## Anionic phospholipid changes in human HepG2 cells treated with palmitate

HepG2 human hepatoma cells were exposed to 0.25 mM palmitate, a saturated 16-carbon fatty acid, for 24 hours and compared with untreated cells, with lipids measured by negative-ion LC-MS/MS. Excess palmitate is a standard cell-culture model of hepatic lipotoxicity and is used here to study how lipid overload impairs some branches of insulin signalling but not others.

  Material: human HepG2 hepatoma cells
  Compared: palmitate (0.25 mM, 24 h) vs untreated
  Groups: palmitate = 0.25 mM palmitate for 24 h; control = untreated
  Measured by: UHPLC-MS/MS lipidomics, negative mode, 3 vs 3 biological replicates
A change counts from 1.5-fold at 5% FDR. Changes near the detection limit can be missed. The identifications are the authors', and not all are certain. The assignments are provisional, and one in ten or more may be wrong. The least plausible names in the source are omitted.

Of 25 compounds tested, 5 were higher and 1 lower in “palmitate” than in “control”.

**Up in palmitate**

| Compound | Factor |
| --- | --- |
| PA 16:0_16:0 | 52× |
| PI 18:0_18:1 | 3.1× |
| PI 32:1 | 2.3× |
| PI 18:0_18:2 | 2.1× |
| PS 16:0_16:1 | 1.9× |

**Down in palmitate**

| Metabolite | Factor |
| --- | --- |
| PS 18:0_22:5 | 1.7× |

Dipalmitoyl phosphatidic acid (PA 16:0_16:0), an early intermediate of glycerolipid synthesis, rises most strongly, fitting direct incorporation of the supplied palmitate. Several phosphatidylinositol and phosphatidylserine species, mostly with saturated or monounsaturated chains, also rise, while a docosapentaenoyl-containing phosphatidylserine falls.